Title: Isopentenyl pyrophosphate

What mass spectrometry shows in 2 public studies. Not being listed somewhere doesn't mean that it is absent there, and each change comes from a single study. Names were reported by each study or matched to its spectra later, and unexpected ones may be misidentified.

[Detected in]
  cultured cells (Escherichia coli) — 1 study
  colon (Mus musculus) — 1 study

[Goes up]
  DSS-induced colitis vs healthy control, in colon tissue of male C57BL/6 mice: 2.6-fold (n=6)